Metabolites in feces of mice with DSS-induced colitis (positive-mode LC-MS)

Mice of the C57 strain drank water containing dextran sulfate sodium (DSS) for a week, which erodes the colonic lining and produces acute colitis. This group did not receive hispidulin, the dietary flavonoid under study. Fecal extracts were analysed by untargeted reverse-phase LC-MS in positive ion mode.

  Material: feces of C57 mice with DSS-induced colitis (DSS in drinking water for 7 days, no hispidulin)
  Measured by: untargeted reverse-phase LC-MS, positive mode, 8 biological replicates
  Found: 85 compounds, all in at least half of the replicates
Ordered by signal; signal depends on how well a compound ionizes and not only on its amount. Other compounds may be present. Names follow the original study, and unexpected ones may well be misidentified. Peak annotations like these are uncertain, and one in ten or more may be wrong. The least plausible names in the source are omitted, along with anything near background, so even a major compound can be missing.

1. Sphingosine
2. LPC 16:0
3. N-Acetylglucosamine or N-Acetylgalactosamine
4. Creatinine
5. Cholic acid
6. Methionine
7. Leu-Pro
8. Ile-Ile
9. Phe-Pro
10. Leu-Val
11. Val-Pro
12. Palmitoylethanolamide
13. N-Acetylputrescine
14. Val-Ile
15. Carnitine
16. Leu-Gly
17. CAR 16:0
18. Soyasaponin I
19. 4-Guanidinobutanoic acid
20. Gly-Ile
21. Citrulline
22. Ala-Leu
23. CAR 18:1
24. Pro-Thr
25. CAR 2:0
26. Phe-Val
27. 12,13-DiHOME
28. 1-Pyrroline-5-carboxylic acid
29. Val-Glu
30. 4-Acetamidobutanoic acid
31. PC 16:0_20:4
32. Daidzein 4'-sulfate
33. Arginine
34. Deoxyguanosine
35. N-Acetylcadaverine
36. CAR 18:2
37. Lysine
38. Ser-Pro
39. Hyp-Pro
40. Met-Pro
41. Trp-Ile
42. Thr-Ile
43. Asp-Leu
44. CAR 16:1
45. Spermidine
46. Hyodeoxycholic acid
47. Indole-3-carboxaldehyde
48. Isovalerylglycine
49. Gln-Leu
50. Tryptamine
51. MG 16:0
52. Thr-Phe
53. Pro-Gln
54. 4-Hydroxyphenyllactic acid
55. Riboflavin
56. His-Leu
57. Kynurenine
58. 7-Ketodeoxycholic acid
59. Ser-Phe
60. Indole-3-acetic acid
61. LPC 18:1
62. Ala-Phe
63. CAR 3:0
64. Ile-Tyr
65. Glu-Tyr
66. Guanosine
67. N-Acetylmuramic acid
68. Gln-Ala
69. Lys-Leu
70. Asparagine
71. Ser-Tyr
72. Leu-Leu
73. Phe-Ile
74. Thr-Trp
75. 5'-Methylthioadenosine
76. Biliverdin
77. Cytidine
78. Val-Lys
79. 2-Methylbutyrylcarnitine
80. 5-Aminopentanamide
81. Agmatine
82. 5-Hydroxytryptophan
83. Cholesterol
84. MG 18:1
85. CAR 12:0

Many short dipeptides rank highly, among them Leu-Pro, Ile-Ile, Phe-Pro and Val-Pro, which fits protein breakdown in the gut lumen. Sphingosine, LPC 16:0, cholic acid and a series of acylcarnitines are also prominent. Soyasaponin I and daidzein 4'-sulfate probably derive from soy in the chow.